== Interscapular brown adipose tissue lipids of mice at the start of the dark phase versus the start of the light phase (normal-phase LC-MS) ==

Male C57BL/6J mice were kept on a 12-hour light:dark cycle with free access to chow and water. Interscapular brown fat was collected at lights-on (ZT0) and at lights-off (ZT12). Mice are nocturnal, so ZT12 marks waking and the start of the active, feeding phase. Brown fat burns fatty acids to make heat, and its uptake of fatty acids from circulating triglycerides is known to peak around waking.

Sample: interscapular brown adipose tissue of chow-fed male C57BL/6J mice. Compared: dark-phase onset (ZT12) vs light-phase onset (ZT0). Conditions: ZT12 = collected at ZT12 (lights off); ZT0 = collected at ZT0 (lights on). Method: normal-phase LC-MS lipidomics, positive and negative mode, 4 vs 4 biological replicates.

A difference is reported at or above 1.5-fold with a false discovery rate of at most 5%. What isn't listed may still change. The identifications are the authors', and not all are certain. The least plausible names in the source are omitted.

Of 274 compounds tested, 4 were higher and none lower in “ZT12” than in “ZT0”.

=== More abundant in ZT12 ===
CAR 14:1: 5.7x, 4/4 agree; CAR 18:2: 4.1x, 4/4 agree; CAR 16:1: 3.9x, 4/4 agree; CAR 18:1: 3.8x, 4/4 agree.

The lipids that rose at dark onset include the long-chain acylcarnitines 14:1, 16:1, 18:1 and 18:2, the form in which fatty acids are carried into mitochondria for beta-oxidation. This fits the higher thermogenic activity of brown fat as the active phase begins. Acylcarnitine levels vary considerably from mouse to mouse, and mice sampled late in the dark phase also showed high levels.